== Geranial ==

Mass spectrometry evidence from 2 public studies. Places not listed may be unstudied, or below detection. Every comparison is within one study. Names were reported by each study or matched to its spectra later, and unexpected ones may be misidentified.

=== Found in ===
• fruit peel (Citrus) | 1 study
• berry (Vitis vinifera) | 1 study

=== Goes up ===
• EL36 vs EL35 berries, cultivar Zaomeiguixiang [berry juice of Vitis vinifera table grapes (free and glycoside-bound terpenes combined)]: 4× (n=3)
• EL38 (ripe) vs EL35 berries, cultivar Zaomeiguixiang [berry juice of Vitis vinifera table grapes (free and glycoside-bound terpenes combined)]: 2.3× (n=3)
• cultivar Xiangfei vs Italia, ripe berries (EL38) [berry juice of Vitis vinifera table grapes (free and glycoside-bound terpenes combined)]: 5.3× (n=3)
• cultivar Zaomeiguixiang vs Italia, ripe berries (EL38) [berry juice of Vitis vinifera table grapes (free and glycoside-bound terpenes combined)]: 13× (n=3)